Small molecules in articular cartilage of young male mice, positive-ion LC-MS

Knee articular cartilage from 2-month-old wild-type male mice was extracted in cold methanol and profiled by untargeted reverse-phase LC-MS in positive ion mode. Positive mode favours choline compounds, amino acids, lysophospholipids and acylcarnitines, the carnitine esters that carry fatty acids into mitochondria for oxidation.

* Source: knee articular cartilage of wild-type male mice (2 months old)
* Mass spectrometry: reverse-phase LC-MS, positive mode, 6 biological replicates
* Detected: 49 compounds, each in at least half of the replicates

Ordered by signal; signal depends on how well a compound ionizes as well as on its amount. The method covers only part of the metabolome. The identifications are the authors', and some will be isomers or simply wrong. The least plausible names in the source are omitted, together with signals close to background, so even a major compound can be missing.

* Choline
* Betaine
* Isoleucine
* LPC 18:0
* Hypoxanthine
* Taurine
* CAR 2:0
* Phenylalanine
* Proline
* Valine
* LPC 18:1
* Glycerophosphocholine
* Pantothenic acid
* CAR 16:0
* Adenosine
* Carnitine
* Glutamine
* CAR 4:0
* Inosine
* LPE 18:0
* CAR 18:1
* LPC 20:4
* CAR 5:0
* LPC 16:1
* TG 16:0_18:1_18:1
* Methionine
* Tryptophan
* Xanthine
* Histidine
* Guanosine
* LPC 22:6
* CAR 18:0
* CAR 14:0
* Creatinine
* Tyrosine
* Arginine
* Spermidine
* CAR 16:1
* CAR 6:0
* LPE 18:2
* CAR 12:0
* Hypotaurine
* Anserine
* Lysine
* Uridine
* CAR 8:0
* CAR 10:0
* 5'-Methylthioadenosine
* Spermine

Choline, betaine and glycerophosphocholine rank high, reflecting choline and phospholipid turnover. A broad series of acylcarnitines, from acetylcarnitine (CAR 2:0) to long-chain species, is detected. Dissected whole cartilage may carry some adjacent tissue, so small amounts of dipeptides such as anserine need not come from chondrocytes.